== DGDG 34:5 ==

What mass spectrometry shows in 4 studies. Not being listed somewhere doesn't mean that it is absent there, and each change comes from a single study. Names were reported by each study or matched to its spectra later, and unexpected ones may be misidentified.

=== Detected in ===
  seedling (Arabidopsis thaliana): 1 study
  cultured cells (Chaetoceros tenuissimus): 1 study
  leaf (Solanum lycopersicum): 1 study
  ocean water column (microbial community): 1 study